== Metabolites of Helicobacter pylori-infected human AGS gastric cells treated with Latilactobacillus sakei (reverse-phase LC-MS, positive ion mode) ==

Human AGS gastric adenocarcinoma cells were infected with the gastritis-causing bacterium Helicobacter pylori and exposed to Latilactobacillus sakei LZ217, a lactic acid bacterium being tested as a probiotic. Cellular metabolites were extracted with aqueous methanol and profiled by untargeted reverse-phase LC-MS/MS in positive ion mode.

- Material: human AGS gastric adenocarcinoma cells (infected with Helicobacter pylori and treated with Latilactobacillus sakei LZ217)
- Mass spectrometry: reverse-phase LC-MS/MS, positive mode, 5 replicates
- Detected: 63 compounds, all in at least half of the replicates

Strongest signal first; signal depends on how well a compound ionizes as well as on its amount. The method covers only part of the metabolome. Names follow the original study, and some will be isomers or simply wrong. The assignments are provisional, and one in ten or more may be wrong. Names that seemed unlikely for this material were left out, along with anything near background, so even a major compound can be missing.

- Pyroglutamic acid
- Phenylalanine
- Tryptophan
- Proline
- Arginine
- Tyrosine
- Valine
- Methionine
- Glutamic acid
- Hypoxanthine
- Pantothenic acid
- Histidine
- Thymine
- Glutamine
- Threonine
- Choline
- Spermidine
- Leu-Pro
- Creatine
- Guanine
- MG 18:0
- CAR 10:0
- Creatinine
- Ala-Pro
- Cytidine
- Spermine
- Nicotinic acid
- Glu-Gln
- Ala-Ile
- N-Acetylaspartic acid
- Uracil
- Thiamine
- Carnitine
- Glycerophosphocholine
- Dimethylarginine
- Deoxycytidine
- MG 16:0
- Deoxyadenosine
- Phosphoserine
- MG 18:1
- Nicotinamide
- Ala-Ala
- Sphingosine
- N-Acetylglucosamine
- Gly-Leu
- FMN
- Phosphocreatine
- CMP
- Ala-Tyr
- Sphinganine
- Gly-Tyr
- Serine
- LPC 14:0
- Stearoyl ethanolamide
- Gly-Phe
- Cysteine
- Glutathione disulfide
- gamma-Glu-Cys
- Deoxyguanosine
- Glutathione
- 1-Methyladenosine
- NADH
- CAR 18:1

Free amino acids dominate: phenylalanine, tryptophan, proline, arginine, tyrosine, valine and methionine. Pyroglutamic acid, the top signal, can partly arise from glutamine and glutamate cyclizing during handling. Both bacterial species were present, so not every metabolite need come from the human cells.